**Betaine (entries 1 to 235 of 470)**

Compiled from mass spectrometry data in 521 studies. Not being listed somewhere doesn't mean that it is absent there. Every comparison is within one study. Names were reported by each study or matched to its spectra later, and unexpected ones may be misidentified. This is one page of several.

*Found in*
• blood plasma (Homo sapiens) [32 studies]
• blood serum (Mus musculus) [30 studies]
• blood serum (Homo sapiens) [29 studies]
• feces (Mus musculus) [26 studies]
• liver (Mus musculus) [22 studies]
• feces (Homo sapiens) [13 studies]
• blood serum (Rattus norvegicus) [11 studies]
• blood plasma (Mus musculus) [10 studies]
• blood (Homo sapiens) [7 studies]
• urine (Homo sapiens) [7 studies]
• cultured cells (Staphylococcus aureus) [7 studies]
• cecal contents (Mus musculus) [6 studies]
• heart (Mus musculus) [6 studies]
• brain (Mus musculus) [5 studies]
• blood plasma (Bos taurus) [4 studies]
• head (Drosophila melanogaster) [4 studies]
• cecal contents (Gallus gallus) [4 studies]
• colon contents (Mus musculus) [4 studies]
• colon (Mus musculus) [4 studies]
• blood serum (Ovis aries) [4 studies]
• blood serum (Sus scrofa) [4 studies]
• rumen fluid (Bos taurus) [3 studies]
• blood serum (Bos taurus) [3 studies]
• milk (Bos taurus) [3 studies]
• saliva (Homo sapiens) [3 studies]
• red blood cells (Homo sapiens) [3 studies]
• cultured cells (Klebsiella pneumoniae) [3 studies]
• gastrocnemius muscle (Mus musculus) [3 studies]
• bone marrow-derived macrophages (Mus musculus) [3 studies]
• blood plasma (Rattus norvegicus) [3 studies]
• cultured cells (Thalassiosira pseudonana) [3 studies]
• blood serum (Capra hircus) [2 studies]
• seed (Chenopodium quinoa) [2 studies]
• intestinal contents (Cyprinus carpio) [2 studies]
• liver (Eleutheronema tetradactylum) [2 studies]
• hepatopancreas (Eriocheir sinensis) [2 studies]
• blood plasma (Gallus gallus) [2 studies]
• nasal lavage fluid (Homo sapiens) [2 studies]
• seminal plasma (Homo sapiens) [2 studies]
• U2OS cells (Homo sapiens) [2 studies]
• A549 cells (Homo sapiens) [2 studies]
• HepG2 cells (Homo sapiens) [2 studies]
• cerebrospinal fluid (Homo sapiens) [2 studies]
• synovial fluid (Homo sapiens) [2 studies]
• breast milk (Homo sapiens) [2 studies]
• intestinal contents (Larimichthys crocea) [2 studies]
• hematopoietic stem cells (Mus musculus) [2 studies]
• tumor-associated macrophages (Mus musculus) [2 studies]
• RAW264.7 cells (Mus musculus) [2 studies]
• hippocampus (Mus musculus) [2 studies]
• cerebral cortex (Mus musculus) [2 studies]
• quadriceps muscle (Mus musculus) [2 studies]
• grain (Oryza sativa) [2 studies]
• liver (Rattus norvegicus) [2 studies]
• cecal content (Rattus norvegicus) [2 studies]
• feces (Rattus norvegicus) [2 studies]
• biceps femoris muscle (Sus scrofa) [2 studies]
• feces (Sus scrofa) [2 studies]
• milk (Sus scrofa) [2 studies]
• salivary gland (Aedes aegypti) [1 study]
• milk (Ailuropoda melanoleuca) [1 study]
• cultured cells (Alexandrium pacificum) [1 study]
• leaf (Amaranthus caudatus) [1 study]
• seed (Amaranthus caudatus) [1 study]
• leaf (Amaranthus cruentus) [1 study]
• seed (Amaranthus cruentus) [1 study]
• leaf (Amaranthus hypochondriacus) [1 study]
• seed (Amaranthus hypochondriacus) [1 study]
• whole body (Anopheles coluzzii with Plasmodium falciparum) [1 study]
• embryo (Anopheles gambiae) [1 study]
• body wall (Apostichopus japonicus) [1 study]
• mycelium (Aspergillus fumigatus) [1 study]
• polyp (Aurelia coerulea) [1 study]
• polyp (Aurelia coerulea with Bacillus paramycoides) [1 study]
• fruiting body (Auricularia heimuer) [1 study]
• cultured cells (Bacillus siamensis) [1 study]
• taproot (Beta vulgaris) [1 study]
• midgut (Bombyx mori) [1 study]
• whole organism (Bombyx mori) [1 study]
• whole larva (Bombyx mori) [1 study]
• rumen fluid (Bos grunniens) [1 study]
• liver (Bos grunniens) [1 study]
• milk (Bos grunniens) [1 study]
• jejunum (Bos grunniens) [1 study]
• jejunum (Bos grunniens with Escherichia coli) [1 study]
• jejunum (Bos grunniens with Escherichia coli with Pediococcus pentosaceus) [1 study]
• liver (Bos taurus) [1 study]
• rumen epithelium (Bos taurus) [1 study]
• feces (Bos taurus) [1 study]
• jejunal contents (Bos taurus) [1 study]
• rectal contents (Bos taurus) [1 study]
• colostrum (Bos taurus) [1 study]
• mammary epithelial cells (Bos taurus) [1 study]
• cultured cells (Brevibacterium epidermidis) [1 study]
• milk (Bubalus bubalis) [1 study]
• tea infusion (Camellia sinensis) [1 study]
• milk (Camelus bactrianus) [1 study]
• ovary (Canis lupus familiaris) [1 study]
• blood serum (Canis lupus familiaris) [1 study]
• cerebrospinal fluid (Canis lupus familiaris) [1 study]
• blood plasma (Capra hircus) [1 study]
• semen (Capra hircus) [1 study]
• skeletal muscle (Capra hircus) [1 study]
• rumen fluid (Capra hircus) [1 study]
• testis (Capra hircus) [1 study]
• rectal contents (Capra hircus) [1 study]
• milk (Capra hircus) [1 study]
• feces (Capra hircus) [1 study]
• ovary (Capra hircus) [1 study]
• uterus (Capra hircus) [1 study]
• antler tip mesenchyme (Cervus nippon) [1 study]
• cultured cells (Chaetoceros affinis) [1 study]
• seed (Chenopodium album) [1 study]
• seed (Chenopodium formosanum) [1 study]
• cultured cells (Chlorella) [1 study]
• plant-based burger (Cicer arietinum with Beta vulgaris with Daucus carota with Allium cepa with Allium sativum with Avena sativa with Manihot esculenta) [1 study]
• visceral mass (Corbicula fluminea) [1 study]
• cultured cells (Coscinodiscus radiatus) [1 study]
• cultured cells (Coscinodiscus radiatus with Marinobacter sp. CS1) [1 study]
• cultured cells (Coscinodiscus radiatus with Mameliella sp. CS4) [1 study]
• mycelium (Cytospora chrysosperma) [1 study]
• larva (Danio rerio) [1 study]
• whole body (Drosophila melanogaster) [1 study]
• hemolymph (Drosophila melanogaster) [1 study]
• muscle (Drosophila melanogaster) [1 study]
• gut (Eisenia fetida) [1 study]
• brain (Eleutheronema tetradactylum) [1 study]
• intestine (Eleutheronema tetradactylum) [1 study]
• biofilm (Enterococcus faecalis) [1 study]
• milk (Equus asinus) [1 study]
• milk (Equus caballus) [1 study]
• floral nectar (Eriobotrya japonica) [1 study]
• honey (Eriobotrya japonica) [1 study]
• cultured cells (Escherichia coli) [1 study]
• feces (Felis catus) [1 study]
• mycelium (Fusarium oxysporum) [1 study]
• lung (Gallus gallus) [1 study]
• lung (Gallus gallus with Avian orthoavulavirus 1) [1 study]
• blood plasma (Gallus gallus with Mycoplasma synoviae) [1 study]
• blood serum (Gallus gallus) [1 study]
• breast muscle (Gallus gallus) [1 study]
• cecum (Gallus gallus) [1 study]
• jejunal contents (Gallus gallus) [1 study]
• feces (Gallus gallus) [1 study]
• tuber (Gastrodia elata with Heyndrickxia coagulans) [1 study]
• choanosome (Geodia barretti) [1 study]
• cultured cells (Gephyrocapsa oceanica) [1 study]
• erythroblasts (Homo sapiens) [1 study]
• Ect1/E6E7 cells (Homo sapiens) [1 study]
• HEK293 cells (Homo sapiens) [1 study]
• HL-60 cells (Homo sapiens) [1 study]
• MT-4 cells (Homo sapiens) [1 study]
• carotid atherosclerotic plaque (Homo sapiens) [1 study]
• NCI-H2452 cells (Homo sapiens) [1 study]
• vaginal secretion (Homo sapiens) [1 study]
• HCT116 cells (Homo sapiens) [1 study]
• Huh7 cells (Homo sapiens) [1 study]
• H1792 cells (Homo sapiens) [1 study]
• colostrum (Homo sapiens) [1 study]
• HK-2 cells (Homo sapiens) [1 study]
• endometrial cancer cells (Homo sapiens) [1 study]
• stomach (Homo sapiens) [1 study]
• diabetic foot ulcer (Homo sapiens with Staphylococcus aureus) [1 study]
• colon (Homo sapiens) [1 study]
• THLE-2 cells (Homo sapiens) [1 study]
• monocytes (Homo sapiens) [1 study]
• thrombus (Homo sapiens) [1 study]
• tear fluid (Homo sapiens) [1 study]
• A549 cells (Homo sapiens with Alphainfluenzavirus influenzae) [1 study]
• pluripotent stem cells (Homo sapiens) [1 study]
• definitive endoderm (Homo sapiens) [1 study]
• kidney (Homo sapiens) [1 study]
• vitreous humor (Homo sapiens) [1 study]
• Hep3B cells (Homo sapiens) [1 study]
• SH-SY5Y cells (Homo sapiens) [1 study]
• breast (Homo sapiens) [1 study]
• bronchial epithelial lining fluid (Homo sapiens) [1 study]
• sputum (Homo sapiens) [1 study]
• Ramos cells (Homo sapiens) [1 study]
• colorectal cancer organoids (Homo sapiens) [1 study]
• B cells (Homo sapiens) [1 study]
• B cells (Homo sapiens with Human gammaherpesvirus 4) [1 study]
• PC-3M cells (Homo sapiens) [1 study]
• ciPTEC cells (Homo sapiens) [1 study]
• sweat (Homo sapiens) [1 study]
• skin (Homo sapiens) [1 study]
• HEK293T cells (Homo sapiens) [1 study]
• patient-derived xenograft tumor (Homo sapiens with Mus musculus) [1 study]
• breast tumor (Homo sapiens) [1 study]
• meconium (Homo sapiens) [1 study]
• leukocytes (Homo sapiens) [1 study]
• cerebrospinal fluid (Homo sapiens with Trypanosoma brucei) [1 study]
• THP-1 cells (Homo sapiens) [1 study]
• oropharynx (Homo sapiens) [1 study]
• SCC13 cells (Homo sapiens) [1 study]
• semen (Homo sapiens) [1 study]
• MCF-7 cells (Homo sapiens) [1 study]
• MDA-MB-231 cells (Homo sapiens) [1 study]
• NCI-H295R cells (Homo sapiens) [1 study]
• milk (Homo sapiens) [1 study]
• liver (Homo sapiens) [1 study]
• glioblastoma xenograft (Homo sapiens with Mus musculus) [1 study]
• regulatory T cells (Homo sapiens) [1 study]
• ascending aorta (Homo sapiens) [1 study]
• OVCAR-8 cells (Homo sapiens) [1 study]
• 786-O cells (Homo sapiens) [1 study]
• pancreas (Homo sapiens) [1 study]
• Panc 10.05 cells (Homo sapiens) [1 study]
• ISE6 cells (Ixodes scapularis) [1 study]
• ISE6 cells (Ixodes scapularis with Anaplasma phagocytophilum) [1 study]
• ISE6 cells (Ixodes scapularis with Borrelia burgdorferi) [1 study]
• ISE6 cells (Ixodes scapularis with Rickettsia buchneri) [1 study]
• mycelium (Kitasatospora aureofaciens) [1 study]
• promastigotes (Leishmania donovani) [1 study]
• promastigotes (Leishmania lainsoni) [1 study]
• axenic amastigotes (Leishmania lainsoni) [1 study]
• hemolymph plasma (Litopenaeus vannamei with Vibrio parahaemolyticus) [1 study]
• bud (Lycium barbarum) [1 study]
• anterior insular cortex (Macaca fascicularis) [1 study]
• parietal cortex (Macaca fascicularis) [1 study]
• primary visual cortex (Macaca fascicularis) [1 study]
• colon (Macaca fascicularis) [1 study]
• hemolymph (Macrobrachium rosenbergii) [1 study]
• seed (Medicago truncatula) [1 study]
• cultured cells (Micromonas pusilla) [1 study]
• intestinal contents (Micropterus salmoides) [1 study]
• acute myeloid leukemia cells (Mus musculus) [1 study]
• bone marrow mesenchymal stromal cells (Mus musculus) [1 study]
• LSK cells (Mus musculus) [1 study]
• duodenal contents (Mus musculus) [1 study]
• jejunal contents (Mus musculus) [1 study]
• ileal contents (Mus musculus) [1 study]
• lung (Mus musculus with Aspergillus fumigatus) [1 study]
• brown adipocytes (Mus musculus) [1 study]
• sperm (Mus musculus) [1 study]